Metabolites detected in human gastric cancer cells (AGS/HGC-27) by positive-mode reverse-phase LC-MS

Human gastric cancer cells (AGS or HGC-27) were grown in culture and treated either with medicarpin or with the vehicle solvent alone, then washed and extracted with cold methanol/acetonitrile/water for untargeted metabolomics. Medicarpin is a pterocarpan-type isoflavonoid from the medicinal root Radix Hedysari and is proposed to act against gastric cancer by lowering cholesterol synthesis through the mevalonate pathway. This page lists compounds annotated in the treated and untreated cells taken together.

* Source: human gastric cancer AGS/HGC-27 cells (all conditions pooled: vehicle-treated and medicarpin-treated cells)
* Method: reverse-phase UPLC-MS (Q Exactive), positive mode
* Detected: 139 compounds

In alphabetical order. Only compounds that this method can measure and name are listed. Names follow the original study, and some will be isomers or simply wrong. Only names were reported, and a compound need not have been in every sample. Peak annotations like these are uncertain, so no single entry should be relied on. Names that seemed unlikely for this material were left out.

* 1-Methylguanosine
* 5'-Methylthioadenosine
* 5-Methyltetrahydrofolic acid
* Adenine
* Adenosine
* Adenylosuccinic acid
* ADMA
* Alanine
* AMP
* Arginine
* cAMP
* CAR 10:0
* CAR 12:0
* CAR 14:0
* CAR 14:1
* CAR 16:0
* CAR 16:1
* CAR 18:0
* CAR 18:1
* CAR 18:2
* CAR 20:4
* CAR 2:0
* CAR 3:0
* CAR 4:0
* CAR 5:0
* CAR 5:0;OH
* CAR 6:0
* CAR 8:0
* Carnitine
* CDP
* Choline
* Coenzyme A
* Creatinine
* Cys-Gly
* Cystathionine
* Cytosine
* dAMP
* Desmosterol
* dGMP
* FMN
* gamma-Glu-Ile
* gamma-Glu-Leu
* gamma-Glu-Phe
* gamma-Glu-Tyr
* GDP
* Glu-Arg
* Glu-Leu
* Glutamic acid
* Glutamine
* Glutathione
* Glutathione disulfide
* Glycerophosphocholine
* GMP
* Guanosine
* Histidine
* Hypoxanthine
* Ile-Asp
* Ile-Leu
* Ile-Pro
* IMP
* Inosine
* Isoleucine
* Kynurenine
* Leu-Asp
* Leucine
* LPC 14:0
* LPC 16:0
* LPC 18:0
* LPC 18:1
* LPC 18:2
* LPC 20:4
* LPC 22:6
* LPC O-16:0
* LPE 16:0
* LPE 16:1
* LPE 18:1
* LPE 18:2
* LPE 20:4
* LPE 22:6
* LPE P-18:1
* Lysine
* Methionine
* N1-Acetylspermidine
* NAD+
* Nicotinamide
* Oleoyl ethanolamide
* Pantothenic acid
* PC 14:0_16:0
* PC 14:0_18:1
* PC 14:0_18:2
* PC 16:0_16:0
* PC 16:0_18:0
* PC 16:0_18:1
* PC 16:0_18:2
* PC 16:0_22:6
* PC 18:0_18:0
* PC 18:0_18:1
* PC 18:1_18:1
* PC O-16:0/18:1
* PC O-18:0/20:4
* PC P-16:0/16:0
* PC P-16:0/20:4
* PC P-18:0/20:4
* PE 16:0_16:0
* PE 16:0_16:1
* PE 16:0_18:1
* PE 16:0_18:2
* PE 16:0_20:4
* PE 18:0_18:1
* PE 18:0_18:2
* PE 18:0_20:4
* PE 18:1_18:2
* PG 16:0_18:1
* Phe-Pro
* Phenylalanine
* Phosphate
* Phosphocholine
* Proline
* PS 16:0_18:1
* PS 18:0_18:1
* Pyroglutamic acid
* Riboflavin
* S-Adenosylhomocysteine
* S-Adenosylmethionine
* S-Lactoylglutathione
* SM 18:0;O2/14:0
* SM 18:0;O2/16:0
* SM 34:1;O2
* SPB 18:0;O2
* Sphingosine
* Sphingosylphosphocholine
* Stearoyl ethanolamide
* Threonine
* Tiglylcarnitine
* Tryptophan
* Tyrosine
* Uracil
* Valine
* Xanthine

Much of the list is made up of membrane phospholipids (phosphatidylcholines, phosphatidylethanolamines and their lyso forms, including ether and plasmalogen species), alongside a series of acylcarnitines ranging from acetyl to arachidonoyl chain lengths. Central cell metabolites are well represented, including glutathione and its disulfide, the methylation cofactors S-adenosylmethionine and S-adenosylhomocysteine, NAD+, coenzyme A and purine nucleotides. Desmosterol, a late precursor of cholesterol, is also annotated.